**PC P-18:0_22:5**

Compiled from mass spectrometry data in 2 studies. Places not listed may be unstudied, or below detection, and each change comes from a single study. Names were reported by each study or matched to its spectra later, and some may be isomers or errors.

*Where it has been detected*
- blood plasma (Homo sapiens) [1 study]
- blood serum (Homo sapiens) [1 study]

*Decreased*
- human blood plasma | FH-deficient RCC vs no-tumor controls | 1.5-fold (n=10)